**Escherichia coli clinical isolate MS14387: polar metabolites after 2 h in pooled human serum versus RPMI 1640**

Cells of a clinical Escherichia coli isolate were grown overnight in rich broth and then held for two hours either in pooled human serum or in RPMI 1640 medium. Afterwards they were quenched, washed and analysed by targeted GC-MS/MS. The comparison models how the bacterium adjusts its metabolism on entering blood.

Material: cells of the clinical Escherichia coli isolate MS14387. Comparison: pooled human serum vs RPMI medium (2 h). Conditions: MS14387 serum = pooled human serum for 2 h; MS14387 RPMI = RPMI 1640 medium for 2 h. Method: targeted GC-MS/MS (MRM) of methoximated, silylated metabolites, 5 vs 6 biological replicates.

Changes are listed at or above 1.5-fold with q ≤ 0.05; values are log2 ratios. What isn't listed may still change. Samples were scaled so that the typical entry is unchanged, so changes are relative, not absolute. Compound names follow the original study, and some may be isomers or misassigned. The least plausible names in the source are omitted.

Of 98 compounds compared, 12 were higher and 13 lower in “MS14387 serum” than in “MS14387 RPMI”.

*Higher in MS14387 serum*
Molecule	Log2 fold change
Lysine	+2.7
Homoserine	+2.3
Glutaric acid	+2.0
myo-Inositol	+1.8
N6-Acetyllysine	+1.5
Methionine	+1.5
Glycolic acid	+1.4
Dimethylglycine	+1.2
1-Hexadecanol	+1.0
2-Aminoadipic acid	+0.9
Tyrosine	+0.7
3-Hydroxybutyric acid	+0.6

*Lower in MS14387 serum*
Name	Log2 fold change
Xanthine	-3.1
N-Acetylmannosamine	-3.0
Erythritol	-2.2
Glucose	-2.0
4-Hydroxybenzoic acid	-1.9
Phosphoenolpyruvic acid	-1.9
2-Hydroxyglutaric acid	-1.9
Hypoxanthine	-1.7
2-Phosphoglyceric acid	-1.7
Maltose	-1.6
Phenylacetic acid	-1.5
2-Oxoglutaric acid	-1.2
Ribose	-0.9

Lysine and several lysine-related compounds rise in serum-exposed cells: N6-acetyllysine, glutaric acid and 2-aminoadipic acid. Dimethylglycine, an osmoprotectant, also rises. Glucose, maltose and the glycolytic intermediates phosphoenolpyruvate and 2-phosphoglycerate fall, as do the purines xanthine and hypoxanthine.